## Serum phospholipids in critical versus asymptomatic COVID-19 (negative-mode lipidomics)

Serum lipids from critically ill adults with COVID-19 who survived were compared with those from infected adults without symptoms. Critical illness meant ARDS needing mechanical ventilation, shock, or organ failure requiring intensive care. Patients with major comorbidities had been excluded. Lipids were measured by untargeted reversed-phase LC-MS in negative ion mode.

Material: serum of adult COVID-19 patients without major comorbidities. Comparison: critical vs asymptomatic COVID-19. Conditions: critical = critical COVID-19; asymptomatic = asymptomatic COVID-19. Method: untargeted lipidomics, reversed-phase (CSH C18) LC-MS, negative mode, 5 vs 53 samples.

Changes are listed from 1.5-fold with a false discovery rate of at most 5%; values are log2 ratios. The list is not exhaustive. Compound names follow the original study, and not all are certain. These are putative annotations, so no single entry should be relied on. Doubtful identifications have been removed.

Of 41 compounds tested, 11 were higher and none lower in “critical” than in “asymptomatic”.

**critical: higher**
{"Metabolite": "LPI 16:0", "Log2 ratio": "+1.2", "Same direction in": "5/5"}
{"Metabolite": "PE 16:0_22:6", "Log2 ratio": "+1.0", "Same direction in": "5/5"}
{"Metabolite": "PE 16:0_20:5", "Log2 ratio": "+0.9", "Same direction in": "5/5"}
{"Metabolite": "PE 16:0_18:1", "Log2 ratio": "+0.8", "Same direction in": "5/5"}
{"Metabolite": "PE 18:0_22:6", "Log2 ratio": "+0.8", "Same direction in": "4/5"}
{"Metabolite": "PE 18:1_22:6", "Log2 ratio": "+0.8", "Same direction in": "4/5"}
{"Metabolite": "LPI 18:0", "Log2 ratio": "+0.8", "Same direction in": "5/5"}
{"Metabolite": "LPI 18:2", "Log2 ratio": "+0.7", "Same direction in": "4/5"}
{"Metabolite": "PE P-16:0/18:1", "Log2 ratio": "+0.6", "Same direction in": "5/5"}
{"Metabolite": "PE 16:0_20:4", "Log2 ratio": "+0.6", "Same direction in": "4/5"}
{"Metabolite": "LPI 20:4", "Log2 ratio": "+0.6", "Same direction in": "5/5"}

Lysophosphatidylinositols and diacyl PE species carrying polyunsaturated chains such as 22:6 and 20:5 are higher in critical illness. The same pattern is stronger in patients who died. The critical group has only five patients. Intensive-care treatment and nutrition differ from the asymptomatic group and may contribute.